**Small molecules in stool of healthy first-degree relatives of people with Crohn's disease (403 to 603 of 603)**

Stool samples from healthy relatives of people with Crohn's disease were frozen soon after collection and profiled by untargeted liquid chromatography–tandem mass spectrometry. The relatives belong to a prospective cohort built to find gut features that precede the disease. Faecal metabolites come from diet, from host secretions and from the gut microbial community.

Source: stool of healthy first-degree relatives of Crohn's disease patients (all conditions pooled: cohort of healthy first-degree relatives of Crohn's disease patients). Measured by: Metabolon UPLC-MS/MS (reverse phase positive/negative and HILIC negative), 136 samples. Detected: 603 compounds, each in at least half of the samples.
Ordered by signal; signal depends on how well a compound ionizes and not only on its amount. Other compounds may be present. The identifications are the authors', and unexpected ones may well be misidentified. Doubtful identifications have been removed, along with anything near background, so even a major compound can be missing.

| name | seen in |
| --- | --- |
| 2-Methylcitric acid or Homocitric acid | 132/136 |
| SPH 17:1;O2 | 126/136 |
| Tryptamine | 123/136 |
| N5-Acetylornithine | 135/136 |
| Arachidoyl ethanolamide (tentative) | 126/136 |
| CAR 24:1 (tentative) | 129/136 |
| Linoleoyl ethanolamide | 126/136 |
| Gluconic acid | 127/136 |
| 2,4-Dihydroxybutanoic acid | 131/136 |
| Ectoine | 122/136 |
| Methylguanidine | 135/136 |
| Ferulic acid | 130/136 |
| Docosahexaenoic acid | 119/136 |
| N-Acetylisoleucine | 127/136 |
| LPE P-18:1 (tentative) | 131/136 |
| Bilirubin (tentative) | 117/136 |
| Isoursodeoxycholic acid | 135/136 |
| Stigmasterol | 99/136 |
| 1-Pyrroline-5-carboxylic acid | 92/136 |
| m-Tyramine | 106/136 |
| myo-Inositol | 133/136 |
| Biotin | 118/136 |
| N6-Acetyllysine | 136/136 |
| Mevalonolactone | 95/136 |
| Thioproline | 128/136 |
| Undecanedioic acid | 136/136 |
| Galactonic acid | 130/136 |
| S-Sulfocysteine | 135/136 |
| FA 22:5 | 81/136 |
| N-Acetylphenylalanine | 131/136 |
| Ribulose or Xylulose | 121/136 |
| Urolithin A | 81/136 |
| 1-Methylnicotinamide | 92/136 |
| gamma-Glu-Gly | 95/136 |
| Lanosterol | 120/136 |
| EPA | 125/136 |
| N-Acetyltaurine | 98/136 |
| Sarcosine | 75/136 |
| N-Acetylleucine | 135/136 |
| N-Acetylisoputreanine | 136/136 |
| 3-Hydroxysuberic acid | 120/136 |
| 2-Hydroxyphenylacetic acid | 108/136 |
| 5'-Methylthioadenosine | 79/136 |
| 3-Hydroxyisonicotinic acid | 118/136 |
| FAHFA 16:0/18:0;O | 90/136 |
| Dimethylmalonic acid | 135/136 |
| Val-Gly | 127/136 |
| 2,3-Dihydroxyisovaleric acid | 126/136 |
| 3,5-Dihydroxyphenylpropionic acid | 83/136 |
| Acetylglycine | 131/136 |
| Mannose | 131/136 |
| Indolelactic acid | 120/136 |
| N-Acetyltyrosine | 132/136 |
| 7-Ketolithocholic acid | 71/136 |
| MGDG 18:3_18:3 (tentative) | 93/136 |
| Trp-Gly | 121/136 |
| Pentonic acid (tentative) | 113/136 |
| Agmatine | 115/136 |
| N-Butyrylleucine | 129/136 |
| gamma-Glu-Tyr | 99/136 |
| Erythrose | 95/136 |
| CAR 16:1 (tentative) | 75/136 |
| MG 18:3 | 97/136 |
| p-Cresol | 119/136 |
| gamma-Glu-Thr | 128/136 |
| N1-Methyl-2-pyridone-5-carboxamide | 108/136 |
| Gulonic acid (tentative) | 117/136 |
| N-Formylmethionine | 136/136 |
| Guanidoacetic acid | 103/136 |
| CAR 18:3 (tentative) | 86/136 |
| 5-Methyluridine | 130/136 |
| 3-Hydroxyhexanoic acid | 109/136 |
| Octadecanedioic acid | 78/136 |
| 6-Hydroxynicotinic acid | 110/136 |
| 1-Methyluric acid | 71/136 |
| Harman | 121/136 |
| N-Acetylvaline | 114/136 |
| 7-Methyluric acid | 80/136 |
| Methionine sulfone | 111/136 |
| 2-Acetamidobutanoic acid | 125/136 |
| Pantetheine | 122/136 |
| Methylurea | 123/136 |
| 1,3,7-Trimethyluric acid | 121/136 |
| gamma-Glu-Ser | 125/136 |
| 3-Hydroxybenzoic acid | 108/136 |
| N-Acetylthreonine | 98/136 |
| 3-Hydroxysebacic acid | 133/136 |
| 8-Hydroxyguanine | 124/136 |
| Dihydroorotic acid | 129/136 |
| Leu-Gly | 135/136 |
| N-Butyrylphenylalanine | 126/136 |
| Ergosterol | 88/136 |
| 3-Carboxyadipic acid | 132/136 |
| Dihydroferulic acid | 85/136 |
| Phenylpyruvic acid | 112/136 |
| Caffeine | 69/136 |
| FA 12:1 | 91/136 |
| Propionylglycine | 116/136 |
| N-Acetyltryptophan | 127/136 |
| Kynurenine | 127/136 |
| Glycerophosphoinositol (tentative) | 132/136 |
| Dodecanedioic acid | 123/136 |
| Homoserine | 103/136 |
| Glutamyl-meso-diaminopimelic acid | 97/136 |
| LPG 16:0 (tentative) | 111/136 |
| Cysteic acid | 136/136 |
| N-Acetylcysteine | 130/136 |
| 2-Hydroxydecanoic acid | 122/136 |
| Glycodeoxycholic acid | 97/136 |
| 2-Hydroxydecanedioic acid | 132/136 |
| 4-Hydroxyphenylpyruvic acid | 106/136 |
| MG 17:0 | 86/136 |
| Glycerophosphoserine (tentative) | 122/136 |
| Allantoin | 124/136 |
| gamma-Glu-His | 102/136 |
| Xanthosine | 111/136 |
| PC 16:0_20:4 | 99/136 |
| N-Formylphenylalanine | 132/136 |
| N-Butyrylisoleucine | 125/136 |
| Androstenediol monosulfate | 72/136 |
| MG 15:0 | 104/136 |
| dCMP | 96/136 |
| S-Methylcysteine | 118/136 |
| Hexadecanedioic acid | 135/136 |
| 4-Hydroxycinnamic acid | 129/136 |
| LPE 18:2 (tentative) | 86/136 |
| Mannonic acid (tentative) | 126/136 |
| 3-Hydroxyvaleric acid | 107/136 |
| Enterodiol | 84/136 |
| Glycocholic acid | 119/136 |
| Quinolinic acid | 95/136 |
| Cys-Gly | 107/136 |
| Tyrosol | 129/136 |
| 1-Methyladenosine | 102/136 |
| Paraxanthine | 75/136 |
| 2-Isopropylmalic acid | 98/136 |
| 4-Hydroxybenzoic acid | 81/136 |
| 2-Aminoadipic acid | 121/136 |
| N-Acetylcitrulline | 130/136 |
| MGDG 18:2_18:3 (tentative) | 74/136 |
| Arabitol or Xylitol | 119/136 |
| Vanillic acid | 77/136 |
| 8-Hydroxyoctanoic acid | 91/136 |
| gamma-Glu-Leu | 109/136 |
| Indole | 130/136 |
| Carbamoylaspartic acid | 96/136 |
| Daidzein | 105/136 |
| 2-Hydroxyheptanoic acid (tentative) | 104/136 |
| Astaxanthin | 70/136 |
| Sucrose | 78/136 |
| N-Propionylmethionine | 123/136 |
| Hydantoin-5-propionic acid | 124/136 |
| N6-(1-Carboxyethyl)lysine | 123/136 |
| S-Methylmethionine | 75/136 |
| Allothreonine | 92/136 |
| 6-Oxolithocholic acid | 77/136 |
| Ribitol | 114/136 |
| gamma-Glu-Phe | 120/136 |
| 3-Indoleglyoxylic acid | 128/136 |
| Cysteinesulfinic acid | 128/136 |
| Retinol | 90/136 |
| O-Sulfotyrosine | 90/136 |
| 2-Aminoheptanoic acid | 69/136 |
| cis-Urocanic acid | 77/136 |
| gamma-Glu-Ile (tentative) | 91/136 |
| 1-Methylhistamine | 68/136 |
| 2-Hydroxylauric acid | 104/136 |
| 3-Hydroxydodecanoic acid | 93/136 |
| 6-Oxopiperidine-2-carboxylic acid | 79/136 |
| gamma-Glu-Val | 111/136 |
| 4-Acetamidobenzoic acid | 76/136 |
| Acisoga | 91/136 |
| Tetrahydrocortisol sulfate | 76/136 |
| 4-Hydroxyglutamic acid | 72/136 |
| dTMP | 77/136 |
| 5-Acetylamino-6-formylamino-3-methyluracil | 74/136 |
| 5alpha-Pregnane-3beta,20alpha-diol monosulfate | 96/136 |
| Syringic acid | 86/136 |
| Indole-3-carboxylic acid | 102/136 |
| Xanthurenic acid | 81/136 |
| MGMG 16:0 (tentative) | 90/136 |
| AMP | 80/136 |
| Maltotriose | 88/136 |
| Theophylline | 79/136 |
| 2'-O-Methyluridine | 102/136 |
| N-Acetylserotonin | 69/136 |
| 2',3'-Cyclic UMP | 88/136 |
| Butyrylglycine | 71/136 |
| gamma-CEHC | 80/136 |
| Isobutyrylglycine | 73/136 |
| 1,3-Propanediol | 71/136 |
| 5alpha-Pregnane-3beta,20beta-diol monosulfate | 70/136 |
| Carnosine | 72/136 |
| 1,3-Dimethyluric acid | 71/136 |
| Adenylyladenosine (tentative) | 71/136 |
| Glycoursodeoxycholic acid | 72/136 |
| Saccharin | 73/136 |
| 2,4,6-Trihydroxybenzoic acid | 93/136 |
| N-Glycolylneuraminic acid | 72/136 |
| Naringenin | 71/136 |
| FAD | 79/136 |